## Lipoic acid

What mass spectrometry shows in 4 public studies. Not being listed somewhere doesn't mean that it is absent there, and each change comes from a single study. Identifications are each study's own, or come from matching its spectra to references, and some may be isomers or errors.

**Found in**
* SCC13 cells (Homo sapiens)	1 study
* ascending aorta (Homo sapiens)	1 study
* HepG2 cells (Homo sapiens)	1 study

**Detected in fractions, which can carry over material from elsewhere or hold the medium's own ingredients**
* biological soil crust, soil water (microbial community)	1 study